## Phospholipid species in Saccharomyces cerevisiae expressing untargeted bacterial CFAse compared with an empty-vector control

CFAse from Escherichia coli transfers a methylene group from S-adenosyl methionine across double bonds in phospholipid fatty acyl chains. This converts an unsaturated lipid into a cyclopropane lipid that is 14 Da heavier. Yeast cells expressed an mCherry-tagged CFAse without an organelle-targeting sequence, and their whole-cell phospholipids were compared with cells carrying an empty vector. This strain is the untargeted reference for organelle-targeted versions of the enzyme, which are used to mass-tag lipids in specific compartments.

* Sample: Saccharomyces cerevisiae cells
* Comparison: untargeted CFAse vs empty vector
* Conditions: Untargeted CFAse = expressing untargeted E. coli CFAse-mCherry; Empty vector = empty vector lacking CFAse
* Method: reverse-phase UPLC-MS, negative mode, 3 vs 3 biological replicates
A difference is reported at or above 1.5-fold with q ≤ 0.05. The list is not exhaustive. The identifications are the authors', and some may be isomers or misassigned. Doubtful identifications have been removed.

Of 9 compounds tested, none was higher and 1 lower in “Untargeted CFAse” than in “Empty vector”.

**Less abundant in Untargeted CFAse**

| Metabolite | Fold change | Same direction in |
| --- | --- | --- |
| PI 32:2 | 2.7-fold | 3/3 |

The decrease in PI 32:2 reflects conversion of the unmodified species into its cyclopropane form, which is a separate mass, rather than a loss of inositol lipid. A species with two double bonds offers two sites for the enzyme, which fits this diunsaturated species falling.